Title: Negative-ion metabolite profile of plasma from rats on a standard basal diet

Blood plasma was taken from male Sprague-Dawley rats kept for 10 weeks on a basal chow diet with distilled water. These rats were the healthy control group in a study of diet-induced metabolic disorder. Metabolites were extracted with cold methanol and measured by untargeted reverse-phase LC-MS in negative ion mode.

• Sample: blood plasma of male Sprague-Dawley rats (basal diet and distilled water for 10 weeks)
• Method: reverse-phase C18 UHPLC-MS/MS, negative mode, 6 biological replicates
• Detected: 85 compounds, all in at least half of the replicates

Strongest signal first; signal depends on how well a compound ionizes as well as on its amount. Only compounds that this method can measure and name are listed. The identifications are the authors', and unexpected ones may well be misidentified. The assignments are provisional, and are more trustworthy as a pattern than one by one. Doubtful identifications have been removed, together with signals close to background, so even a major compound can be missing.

• LPC 18:2
• LPC 18:1
• LPE 22:4
• Tryptophan
• FA 22:5
• Phenol sulfate
• Indoxyl sulfate
• Ursodeoxycholic acid
• Deoxycholic acid
• Dihomo-gamma-linolenic acid
• Cholic acid
• 3-Hydroxybutyric acid
• Uric acid
• Pyroglutamic acid
• LPE 18:0
• LPE 16:0
• p-Cresol glucuronide
• beta-Muricholic acid
• LPA 16:0
• 12-HETE
• Glutamine
• LPE 22:6
• FA 20:1
• Taurochenodeoxycholic acid
• Phenylacetylglycine
• 3-Methyl-2-oxobutanoic acid
• Heptadecanoic acid
• LPA 18:1
• Myristic acid
• 9,10-DiHOME
• Pantothenic acid
• Suberic acid
• S1P
• Octadecanedioic acid
• LPE 18:1
• Taurocholic acid
• Hydroxyphenyllactic acid
• 3-Hydroxydecanoic acid
• Sebacic acid
• p-Cresol sulfate
• Hippuric acid
• Threonic acid
• 7-Ketolithocholic acid
• Succinic acid
• LPA 18:0
• Allantoin
• Hexadecanedioic acid
• alpha-CEHC
• 2-Oxoglutaric acid
• Isovalerylglycine
• LPI 18:2
• PE P-18:0
• 3-Hydroxydodecanoic acid
• LPI 16:0
• Phenyllactic acid
• Inositol
• Uridine
• 3-Hydroxyisovaleric acid
• 13-OxoODE
• Butyrylglycine
• Pseudouridine
• N-Palmitoyltaurine
• Capryloylglycine
• LPI 18:1
• Acetylglycine
• LPE 16:1
• Sphinganine 1-phosphate
• Deoxyuridine
• Xanthosine
• Suberylglycine
• N-Palmitoylglycine
• 3-(3-Hydroxyphenyl)propionic acid sulfate
• Indoleacetylglycine
• 5-Hydroxyindoleacetic acid
• N-Stearoyltaurine
• p-Coumaric acid sulfate
• N-Oleoylglycine
• Glycerophosphoethanolamine
• Thr-Leu
• 3-Methoxy-4-hydroxyphenylglycol sulfate
• Stearoylglycine
• 4-Hydroxyhippuric acid
• Riboflavin
• Biliverdin
• Val-Val

Lysophosphatidylcholines LPC 18:2 and 18:1 lead the list, followed by lysophosphatidylethanolamines, tryptophan and polyunsaturated fatty acids. Gut-microbial co-metabolites are prominent, including phenol sulfate, indoxyl sulfate and p-cresol conjugates, as are primary and secondary bile acids. Untargeted signal depends on how well each compound ionises, so ranks across chemical classes do not reflect concentrations.